**Leaf metabolites of jasmonate-deficient Arabidopsis opr3 one hour after methyl jasmonate spray**

The opr3 mutant of Arabidopsis thaliana (Wassilewskija background) lacks 12-oxophytodienoate reductase 3, an enzyme in jasmonic acid biosynthesis, so it makes little jasmonate of its own. Leaves of plants about four weeks old were sprayed with methyl jasmonate (MeJA), a volatile ester that plant esterases convert to jasmonic acid. Leaves collected 1 h after spraying were compared with untreated opr3 leaves by untargeted reverse-phase LC-MS in positive ion mode.

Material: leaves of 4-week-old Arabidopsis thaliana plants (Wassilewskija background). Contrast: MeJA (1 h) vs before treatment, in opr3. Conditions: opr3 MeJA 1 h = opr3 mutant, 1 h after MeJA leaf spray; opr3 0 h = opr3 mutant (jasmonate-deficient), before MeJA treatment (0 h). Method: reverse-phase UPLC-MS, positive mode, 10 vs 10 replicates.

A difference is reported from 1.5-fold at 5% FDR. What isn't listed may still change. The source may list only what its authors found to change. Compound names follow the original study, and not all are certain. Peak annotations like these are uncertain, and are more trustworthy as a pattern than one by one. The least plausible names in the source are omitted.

Of 17 compounds tested, 1 was higher and 2 lower in “opr3 MeJA 1 h” than in “opr3 0 h”.

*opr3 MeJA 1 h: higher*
Jasmonic acid: 120×, 10/10 agree.

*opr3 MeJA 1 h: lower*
Ascorbigen: 2.1×, 10/10 agree; Indole-3-acetonitrile: 1.9×, 10/10 agree.

Jasmonic acid rises sharply, which most likely reflects demethylation of the applied MeJA rather than the plant's own synthesis, since opr3 makes little jasmonic acid of its own. Ascorbigen and indole-3-acetonitrile both derive from indole glucosinolates and fall modestly at this early time; both can also form as breakdown products during extraction.